**O-Desmethylangolensin**

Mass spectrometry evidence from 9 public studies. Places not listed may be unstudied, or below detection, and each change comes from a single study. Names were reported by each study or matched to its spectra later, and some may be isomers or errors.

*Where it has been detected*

  feces (Homo sapiens): 3 studies
  feces (Mus musculus): 3 studies
  colon contents (Mus musculus): 1 study
  colon (Mus musculus): 1 study
  cecal content (Mus musculus): 1 study